Fecal metabolites of saline-injected male C57BL/6 mice, positive ion mode

Feces were collected from adult male C57BL/6 mice on standard chow that had received weekly intraperitoneal saline injections for five weeks, as controls in a study of doxorubicin cardiotoxicity. Fecal metabolites reflect what the diet supplies, what the host secretes and what gut bacteria produce. Extracts were separated on a hydrophilic-interaction (HILIC) column and detected in positive ion mode.

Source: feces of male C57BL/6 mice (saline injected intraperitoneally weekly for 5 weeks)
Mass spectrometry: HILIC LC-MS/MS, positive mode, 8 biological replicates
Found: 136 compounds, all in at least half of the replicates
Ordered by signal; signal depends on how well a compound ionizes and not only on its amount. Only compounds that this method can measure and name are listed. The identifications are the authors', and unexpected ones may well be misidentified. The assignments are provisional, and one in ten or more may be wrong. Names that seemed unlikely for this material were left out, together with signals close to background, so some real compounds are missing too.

1. Pyroglutamic acid
2. Genistin
3. Riboflavin
4. Arg-Gln
5. Tyrosine
6. N6-Acetyllysine
7. LPC 16:0
8. Glutamine
9. Ala-Ala
10. Gln-Ala
11. N-Acetylputrescine
12. Daidzein
13. PC 16:0_18:2
14. Ala-Lys
15. Thr-Ala
16. Glu-Ala
17. Betaine
18. Leu-Gln
19. LPE 16:0
20. Deoxyinosine
21. Uracil
22. Leu-Ala
23. LPC 18:1
24. His-Val
25. 5-Aminopentanoic acid
26. FA 20:2
27. LPE 18:1
28. Pyridoxamine
29. Hypoxanthine
30. Histidine
31. 4-Pyridoxic acid
32. Phenylalanine
33. Arginine
34. Thr-Leu
35. N6,N6,N6-Trimethyllysine
36. Arg-Gly
37. Leu-Leu
38. Deoxycytidine
39. Val-Thr
40. Leu-Pro
41. Arg-Thr
42. CAR 4:0
43. PC 16:0_22:6
44. Pro-Asp
45. Tyr-Ile
46. PI 18:0_20:4
47. Thymine
48. Carnitine
49. FA 18:3
50. MG 16:0
51. Aspartic acid
52. Phe-Gly
53. 5'-Methylthioadenosine
54. Xanthine
55. LPA 16:0
56. Trimethylamine N-oxide
57. Stachyose
58. Imidazoleacetic acid
59. Trigonelline
60. Pro-Arg
61. Cytosine
62. N-Acetylcadaverine
63. Phe-Ala
64. 4-Aminobenzoic acid
65. IMP
66. DG 18:2_18:2
67. beta-Sitosterol
68. Gly-Val
69. Creatinine
70. Ala-Pro
71. Gln-Val
72. Pipecolic acid
73. Trp-Pro
74. Pro-Gly
75. 7-Methylguanine
76. Asp-Thr
77. Ile-Pro
78. Ile-Met
79. Deoxyadenosine
80. Pro-Pro
81. Phe-Pro
82. Tyr-Ala
83. Taurodeoxycholic acid
84. Leu-Val
85. Val-Pro
86. Adenine
87. Ser-Phe
88. Urobilin
89. Genistein
90. CAR 3:0
91. Nicotinamide
92. S-Adenosylmethionine
93. Pro-Leu
94. Guanine
95. Sphingosine
96. Phe-Val
97. Ser-Ser
98. Val-Val
99. Methionine
100. Gln-Lys
101. His-Leu
102. Dimethylglycine
103. Adenosine
104. Ser-Val
105. Pro-Hyp
106. Ala-Val
107. Histamine
108. CAR 16:0
109. Dihydrouracil
110. Arg-Val
111. Pro-Ala
112. CAR 2:0
113. SM 34:1;O2
114. 4-Guanidinobutanoic acid
115. Ser-Ile
116. Oleamide
117. Taurine
118. Nicotinic acid
119. 5-Aminovaleric acid betaine
120. Creatine
121. Arg-Leu
122. Glutamic acid
123. LPC 18:0
124. Thr-Glu
125. Leu-Phe
126. Thiamine
127. Ursodeoxycholic acid
128. Vaccenic acid
129. DG 16:0_18:1
130. CAR 5:0
131. Urocanic acid
132. Cholesterol
133. 7,12-Dihydroxy-3-oxocholanoic acid
134. LPC 18:2
135. Thr-Thr
136. Pyridoxine

Amino acids and many short dipeptides are prominent, consistent with the digestion of protein in the gut. Soy isoflavones such as genistin and daidzein come from the chow. Bacterial products such as N-acetylputrescine and 5-aminopentanoic acid are also present.